== Polar metabolites in feces of female mice given a PBS tail-vein injection ==

Feces were collected from female mice over the days after a PBS tail-vein injection. They serve as controls in a study of how the oncolytic virus VSVΔ51 affects the gut microbiota. Small polar metabolites were measured by targeted hydrophilic-interaction LC-MS/MS using monitored reactions for known compounds. Mouse feces contain undigested diet, host secretions and products of the gut bacterial community.

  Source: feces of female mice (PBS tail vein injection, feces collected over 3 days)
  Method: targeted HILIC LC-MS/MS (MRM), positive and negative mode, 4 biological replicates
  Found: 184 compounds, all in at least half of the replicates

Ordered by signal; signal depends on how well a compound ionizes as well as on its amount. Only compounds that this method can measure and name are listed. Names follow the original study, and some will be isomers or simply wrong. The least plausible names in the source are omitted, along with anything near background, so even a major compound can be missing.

Molecule,Found in
Lysine,4/4
2-Oxoglutaric acid,4/4
Lactic acid,3/4
Dimethylamine,4/4
Succinic acid,4/4
Citric acid,4/4
Glutamic acid,4/4
ADP-ribose,4/4
N-Acetyllysine,4/4
Taurine,4/4
Arginine,4/4
Alanine,4/4
Methylmalonic acid,4/4
Sarcosine,4/4
Leucine,4/4
Phenylalanine,4/4
Isoleucine,4/4
Glutamine,4/4
Valine,4/4
Tyrosine,4/4
Methionine,4/4
Serine,4/4
Dimethylglycine,4/4
Trimethyllysine,4/4
N-Acetylmannosamine,4/4
Threonine,4/4
beta-Alanine,4/4
Creatinine,4/4
Trimethylamine,4/4
Proline,4/4
2-Oxoadipic acid,2/4
Glycine,4/4
Creatine,4/4
Maltotriose,4/4
Trehalose,4/4
Citrulline,4/4
N6-Acetyllysine,4/4
Allantoin,4/4
Histidine,4/4
N-Acetylglutamic acid,4/4
Tryptophan,4/4
Diaminopimelic acid,4/4
5-Aminopentanoic acid,4/4
Homoserine,4/4
Pyroglutamic acid,4/4
Cytidine,4/4
Malic acid,4/4
Citramalic acid,4/4
Itaconic acid,2/4
Oxalic acid,2/4
Methylsuccinic acid,4/4
Cystine,4/4
3-Methoxytyrosine,4/4
N-Acetylneuraminic acid,4/4
CMP,3/4
Glutaric acid,4/4
Guanine,4/4
Methionine sulfoxide,4/4
Ureidopropionic acid,4/4
Nicotinic acid,4/4
Ornithine,4/4
ADMA,4/4
Imidazolepropionic acid,4/4
Adenine,4/4
Glycolic acid,4/4
5-Hydroxylysine,4/4
Glyceric acid,4/4
Thiamine,4/4
cis-Aconitic acid,4/4
Malonic acid,3/4
5-Aminolevulinic acid,4/4
N-Methylalanine,4/4
Melibiose,4/4
Allantoic acid,4/4
4-Pyridoxic acid,4/4
Asparagine,4/4
Aspartic acid,4/4
N-Acetylputrescine,4/4
Homocitrulline,4/4
Betaine,4/4
Riboflavin,4/4
Isocitric acid,4/4
Folic acid,2/4
2-Methylcitric acid,4/4
Gluconic acid,4/4
Xanthine,4/4
Gly-Tyr,4/4
gamma-Glu-Val,4/4
Choline,4/4
Histamine,4/4
Galacturonic acid,4/4
Trigonelline,4/4
GABA,4/4
gamma-Glu-Ala,4/4
N-Acetylcadaverine,4/4
Pantothenic acid,4/4
Deoxycarnitine,4/4
N-Acetylserine,4/4
Hydroxyproline,3/4
2-Aminoadipic acid,4/4
Methylguanidine,4/4
Glucosamine,4/4
1-Methyladenosine,4/4
Deoxyadenosine,4/4
Pyridoxine,4/4
Dihydrobiopterin,4/4
Cytosine,3/4
Adenosine,4/4
Thiamine monophosphate,4/4
Galactosamine,4/4
Carnitine,4/4
S-Adenosylmethionine,4/4
1-Methylhistidine,4/4
Orotic acid,4/4
4-Guanidinobutanoic acid,4/4
"N2,N2-Dimethylguanosine",2/4
gamma-Glu-Met,4/4
5-Hydroxytryptophan,4/4
Dihydroorotic acid,4/4
Mevalonic acid,4/4
Nicotinamide,2/4
Acetylglycine,4/4
Gly-Gly,4/4
Picolinic acid,4/4
Hypoxanthine,4/4
Uridine,4/4
Tyramine,3/4
Uracil,4/4
dTMP,4/4
3-Methylhistidine,4/4
2-Keto-gluconic acid,3/4
4-Aminobenzoic acid,4/4
3-Methylhistamine,4/4
Ala-Gln,3/4
N-Acetylalanine,4/4
Threonic acid,4/4
4-Acetamidobutanoic acid,4/4
CAR 3:0;DC,4/4
Urocanic acid,4/4
Homocysteine,4/4
Pyridoxamine,3/4
Propionylglycine,4/4
Erythronic acid,4/4
Imidazoleacetic acid,4/4
Tyr-Ala,4/4
3-Hydroxyisovaleric acid,4/4
O-Succinylhomoserine,2/4
Pterin,4/4
UMP,2/4
Glucaric acid,2/4
Gly-Val,2/4
Guanosine,4/4
6-Hydroxynicotinic acid,4/4
2-Aminobutyric acid,3/4
Thymine,4/4
Thymidine,2/4
Anserine,4/4
Glycerophosphocholine,4/4
NMN,4/4
Ophthalmic acid,4/4
cAMP,3/4
Cysteic acid,3/4
Deoxyguanosine,4/4
dAMP,3/4
N-Acetylaspartic acid,4/4
"Adenosine 2',3'-cyclic phosphate",4/4
Histidinol,4/4
Glutarylcarnitine,4/4
Guanidoacetic acid,4/4
Ribonic acid,4/4
Inosine,4/4
7-Methylguanosine,4/4
3-Hydroxy-3-methylglutaric acid,4/4
CAR 2:0,4/4
Ethylmalonic acid,4/4
Uric acid,4/4
CDP-choline,2/4
N6-Methyladenosine,3/4
Gly-Leu,2/4
Phosphocholine,4/4
Xanthosine,4/4
2'-O-Methyladenosine,3/4
Acetylcholine,4/4
CAR 3:0,3/4

Free amino acids lead the list, with lysine most prominent, alongside lactate and succinate, typical bacterial fermentation products, and the citric acid cycle intermediates 2-oxoglutarate and citrate. Diaminopimelic acid, a component of bacterial cell walls, points to the microbial contribution. Amines such as dimethylamine and trimethylamine are also present and are largely produced by gut bacteria.